# Lipids of mature djulis (Chenopodium formosanum) seeds

Djulis is a grain chenopod cultivated in Taiwan and a close relative of quinoa. Seeds of one field-grown accession were ground whole, and lipids from the organic phase of a methyl-tert-butyl-ether/methanol/water extraction were profiled by reverse-phase LC-MS in positive mode.

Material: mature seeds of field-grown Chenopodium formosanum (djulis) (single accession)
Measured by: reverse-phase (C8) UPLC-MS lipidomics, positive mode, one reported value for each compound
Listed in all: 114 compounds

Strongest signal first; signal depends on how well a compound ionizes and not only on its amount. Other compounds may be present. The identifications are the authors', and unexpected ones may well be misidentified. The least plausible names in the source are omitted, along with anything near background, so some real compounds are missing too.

TG 54:6
TG 54:5
TG 52:4
TG 52:3
TG 54:7
TG 54:4
TG 50:2
TG 52:5
DG 36:4
TG 54:3
TG 58:5
TG 52:2
TG 58:4
TG 56:4
TG 56:3
TG 56:5
PC 36:5
TG 58:3
PC 34:2
TG 50:1
DG 36:3
TG 54:8
DG 36:5
TG 56:2
TG 58:6
TG 50:3
PC 36:4
TG 54:2
TG 60:4
TG 58:2
TG 56:6
TG 60:3
TG 60:5
PC 34:1
TG 52:1
TG 52:6
TG 56:1
DG 34:2
TG 54:1
PE 36:4
PC 36:6
PC 36:3
TG 48:0
TG 60:6
TG 60:2
TG 58:7
LPC 18:2
PE 36:3
TG 58:1
TG 56:7
TG 50:5
DG 36:6
TG 48:1
TG 50:0
LPC 18:1
PC 34:3
PE 34:1
DG 34:3
TG 54:9
HexCer 18:1;O3/24:0;O
LPC 16:0
Cer 18:1;O3/22:0;O
DGDG 36:5
HexCer 18:1;O3/22:0;O
DGDG 36:6
TG 52:0
TG 46:0
TG 48:3
Cer 18:1;O3/24:0;O
PE 36:5
TG 60:7
TG 60:1
LPE 18:2
MGDG 36:5
DGDG 34:1
DGDG 34:3
HexCer 18:1;O2/16:0;O
MGDG 36:4
PC 38:3
PC 38:4
TG 56:0
Cer 18:1;O3/24:0
PE 36:2
PC 36:2
MGDG 36:3
PC 32:1
TG 46:1
DGDG 34:2
PC 32:0
Cer 18:1;O3/22:0
TG 58:8
HexCer 18:1;O3/24:1;O
TG 52:7
DGDG 36:2
LPE 16:0
TG 46:2
LPE 18:1
MGDG 36:6
Cer 18:0;O3/24:0;O
HexCer 18:1;O3/26:0;O
LPC 18:3
TG 58:0
PC 34:4
PC 36:1
MGDG 34:2
DG 34:1
Cer 18:0;O3/22:0;O
LPC 18:0
DGDG 36:4
LDGDG 18:2
Cer 18:0;O3/22:0
PE 34:3
HexCer 18:1;O3/16:0;O
PE 36:6

Storage triacylglycerols, led by TG 54:6, TG 54:5 and TG 52:4, dominate the signal. DG 36:4, PC 36:5 and PC 34:2 are the strongest non-triacylglycerol lipids.